PE 14:0_18:2

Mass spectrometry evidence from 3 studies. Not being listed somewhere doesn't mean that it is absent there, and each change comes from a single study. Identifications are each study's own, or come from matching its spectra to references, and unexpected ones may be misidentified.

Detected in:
• breast milk (Homo sapiens) — 1 study
• breast cancer cell lines (Homo sapiens) — 1 study
• skin wound (Mus musculus) — 1 study